Metabolites in small intestinal contents of 4-week-old mice colonized with a defined bacterial consortium

Germ-free C57BL/6J dams were colonized by gavage with 12 mouse-derived gut bacterial species, and their offspring acquired the same consortium from birth in sterile isolators. Small intestinal luminal contents were taken at 4 weeks of age, extracted in 50% methanol and surveyed by untargeted HILIC LC-MS in negative ion mode.

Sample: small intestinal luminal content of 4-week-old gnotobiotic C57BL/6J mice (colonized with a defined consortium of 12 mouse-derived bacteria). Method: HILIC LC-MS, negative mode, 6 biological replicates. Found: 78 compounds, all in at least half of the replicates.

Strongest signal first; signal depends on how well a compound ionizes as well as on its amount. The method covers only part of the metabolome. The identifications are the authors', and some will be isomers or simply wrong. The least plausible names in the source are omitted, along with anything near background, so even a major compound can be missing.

1. Taurine
2. Xanthine
3. Arginine
4. Allantoin
5. Hypoxanthine
6. Pyroglutamic acid
7. Thymidine
8. Uric acid
9. Glutamic acid
10. Glutamine
11. Inosine
12. Uridine
13. Ornithine
14. Uracil
15. Urocanic acid
16. Docosahexaenoic acid
17. Serine
18. Mannitol
19. Tyrosine
20. Phenylalanine
21. N-Acetylmethionine
22. Threonine
23. N-Acetylalanine
24. Raffinose
25. Histidine
26. Arabitol
27. Stachyose
28. Leucine
29. N-Acetylserine
30. Methionine
31. Deoxyuridine
32. Suberic acid
33. Asparagine
34. Creatine
35. N-Acetylthreonine
36. N-Acetylglutamic acid
37. Pantothenic acid
38. Deoxycytidine
39. Shikimic acid
40. Sucrose
41. Guanosine
42. Tryptophan
43. Pimelic acid
44. Adenine
45. Valine
46. N-Acetylleucine
47. Cytidine
48. Dehydroascorbic acid
49. N-Acetylaspartic acid
50. N-Acetylphenylalanine
51. Alanine  found in 5 of 6
52. N-Acetyltryptophan
53. dTMP
54. 4-Hydroxybenzoic acid
55. Glucose 6-phosphate
56. Ophthalmic acid
57. Proline
58. 2-Hydroxyphenylacetic acid
59. Hippuric acid
60. 3-Ureidopropionic acid
61. N-Acetylasparagine
62. Xanthosine
63. Ferulic acid
64. Citrulline
65. Glucosamine  found in 5 of 6
66. Nicotinic acid
67. Indole-3-pyruvic acid
68. Thymine
69. Hypotaurine
70. Mannosamine  found in 5 of 6
71. Glucosamine 6-phosphate
72. Cysteine
73. 5-Hydroxylysine
74. Indoxyl sulfate
75. trans-Cinnamic acid
76. CMP
77. UMP
78. Cystathionine

Taurine is the most intense compound, followed by xanthine, arginine, allantoin, hypoxanthine and pyroglutamic acid; uric acid is also high. The small intestine carries far fewer bacteria than the colon, so its luminal contents reflect diet and host secretions strongly.